Title: Metabolites in leaves of well-watered Chimonobambusa quadrangularis seedlings (positive-ion LC-MS)

Leaves were collected from seedlings of the square bamboo Chimonobambusa quadrangularis that were well watered and not inoculated with the arbuscular mycorrhizal fungus Funneliformis mosseae. These plants served as the reference condition in a drought and mycorrhiza experiment. Leaf extracts made with cold methanol, acetonitrile and water were analysed by untargeted reversed-phase LC-MS/MS in positive-ion mode.

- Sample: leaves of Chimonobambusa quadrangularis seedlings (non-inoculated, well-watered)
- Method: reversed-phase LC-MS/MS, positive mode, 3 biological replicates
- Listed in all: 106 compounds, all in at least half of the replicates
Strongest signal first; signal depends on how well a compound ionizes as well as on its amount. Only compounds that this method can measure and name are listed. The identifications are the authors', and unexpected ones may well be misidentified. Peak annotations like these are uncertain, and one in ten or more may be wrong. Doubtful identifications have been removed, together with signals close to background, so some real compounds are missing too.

Leucine; Choline; Isoorientin; 2''-O-Rhamnosylvitexin; 12-Oxo-9Z,13Z,15Z-octadecatrienoic acid; Tyrosine; LPC 16:0; Val-Leu; Sucrose.
Cryptochlorogenic acid; 13-OxoODE; 9,10,13-TriHODE; Phytosphingosine; Adenine; Proline; Trigonelline; Pheophorbide A; Pro-Leu.
Isovitexin; Leu-Val; Nicotinamide; DG 18:3_18:3; DG 16:0_18:3; gamma-Glu-Leu; DG 18:2_18:3; LPC 18:3; Val-Phe.
gamma-Glu-Phe; Lysine; Leu-Pro; Arginine; LPC 18:2; Cytidine; Methionine; Thr-Leu; Riboflavin.
Guanine; Ser-Ile; Ser-Phe; Glutamic acid; Leu-Phe; Uracil; Val-Val; LPC 18:1; Nicotinic acid.
5'-Methylthioadenosine; Aspartic acid; Asp-Ile; Ile-Ala; CAR 2:0; LPE 18:3; Agmatine; Loliolide; Ala-Leu.
LPE 16:0; beta-Sitosterol; Leu-Gly; Glutamine; PC 18:3_18:3; Histidine; MG 18:2; Pantothenic acid; Val-Ala.
9-HODE; Coniferyl alcohol; Phe-Pro; Spermidine; Putrescine; Thr-Phe; Leu-Asn; alpha-Linolenic acid; Asn-Phe.
Feruloylputrescine; Ala-Val; Ile-Ser; Thr-Val; MG 16:0; Thiamine; AMP; Val-Tyr; Adenosine.
Phosphate; Val-Trp; Ser-Val; gamma-Glu-Tyr; Asn-Leu; Lys-Ile; MG 18:1; Ala-Tyr; Tricin 4'-O-guaiacylglyceryl ether.
Syringic acid; p-Coumaroylputrescine; Val-Pro; MG 18:3; Thr-Tyr; Ser-Tyr; Anthranilic acid; Pro-Val; Chlorogenic acid.
1-Methyladenosine; PC 16:0_18:1; PC 16:0_18:2; Tyr-Leu; Inosine; PC 16:0_18:3; GABA.

Free amino acids, led by leucine and tyrosine, sit near the top along with choline and the flavone C-glycosides isoorientin, 2''-O-rhamnosylvitexin and isovitexin. Many short dipeptides are detected. Oxylipins such as 12-oxo-octadecatrienoic acid and 13-oxoODE, and the chlorophyll breakdown product pheophorbide a, are also present.